SQDG 34:1

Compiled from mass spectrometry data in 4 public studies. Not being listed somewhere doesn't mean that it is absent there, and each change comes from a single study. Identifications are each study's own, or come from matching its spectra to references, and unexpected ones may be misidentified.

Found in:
seedling (Arabidopsis thaliana) [1 study]
cultured cells (Gephyrocapsa oceanica) [1 study]
fruit pericarp (Solanum lycopersicum) [1 study]
leaf (Solanum lycopersicum) [1 study]
ocean water column (microbial community) [1 study]

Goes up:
whole 11-day-old Arabidopsis thaliana seedlings grown on agar plates; ahp2,3,5 triple mutant vs wild type, both 200 mM NaCl for 24 h: 1.7x (n=5)

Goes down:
whole 11-day-old Arabidopsis thaliana seedlings grown on agar plates; 200 mM NaCl (24 h) vs no NaCl, wild type: 1.9x (n=5)